Ethanolamine plasmalogen species in human MRC-5 fibroblasts infected with human cytomegalovirus

Human MRC-5 lung fibroblasts with a non-targeting control guide were infected with human cytomegalovirus strain AD169 in serum-free medium and harvested five days later. HCMV is a betaherpesvirus that reprograms host lipid metabolism during its long replication cycle. A targeted LC-MS/MS method measured ethanolamine plasmalogens, ether phospholipids whose synthesis starts in peroxisomes.

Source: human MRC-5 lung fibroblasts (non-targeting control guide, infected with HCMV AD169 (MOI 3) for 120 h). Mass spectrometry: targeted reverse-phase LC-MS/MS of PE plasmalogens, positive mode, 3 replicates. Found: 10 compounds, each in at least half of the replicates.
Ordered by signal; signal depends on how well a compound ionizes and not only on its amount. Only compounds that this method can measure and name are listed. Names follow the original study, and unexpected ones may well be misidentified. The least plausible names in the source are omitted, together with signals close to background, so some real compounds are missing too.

1. PE P-16:0/20:4
2. PE P-18:0/20:4
3. PE P-16:0/18:1
4. PE P-18:1/20:4
5. PE P-18:1/18:1
6. PE P-18:0/18:1
7. PE P-16:0/22:6
8. PE P-18:0/22:6
9. PE P-18:0/22:5
10. PE P-18:0/22:4

Species carrying arachidonate (20:4) at sn-2 rank highest, together with PE P-16:0/18:1. Docosapentaenoyl and docosatetraenoyl species are the least abundant of the panel.